== Leaf polar metabolites of Arabidopsis thaliana Col-0 acclimated stepwise to 75 mM NaCl compared with no added salt ==

Soil-grown Arabidopsis thaliana Col-0 plants were irrigated with nutrient solution whose NaCl content was raised in 4-day steps through 10, 25 and 50 mM to a final 75 mM, the highest level in this acclimation series. They are compared with plants that received no added salt. Rosette leaf polar extracts were profiled by gas chromatography–mass spectrometry and normalized to fresh weight.

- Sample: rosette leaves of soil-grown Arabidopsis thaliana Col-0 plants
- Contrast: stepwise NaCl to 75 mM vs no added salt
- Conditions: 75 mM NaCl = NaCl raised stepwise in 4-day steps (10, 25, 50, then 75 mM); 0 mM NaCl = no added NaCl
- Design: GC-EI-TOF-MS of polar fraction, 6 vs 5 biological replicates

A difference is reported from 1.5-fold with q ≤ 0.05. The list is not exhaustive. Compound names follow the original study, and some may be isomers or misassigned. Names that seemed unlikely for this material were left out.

Of 35 compounds tested, 2 were higher and 5 lower in “75 mM NaCl” than in “0 mM NaCl”.

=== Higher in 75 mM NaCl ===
name	fold_change
Proline	28×
Raffinose	7.7×

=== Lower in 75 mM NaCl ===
molecule	fold_change
Fumaric acid	21×
Phosphate	5.1×
Succinic acid	4.4×
Citric acid	3.9×
Malic acid	3.4×

Proline shows by far the largest rise, with raffinose also higher. Fumarate, succinate, citrate and malate are all lower, alongside phosphate, which shifts the balance from organic acids toward proline and raffinose. Values are per fresh weight, and leaf water content may differ under salt.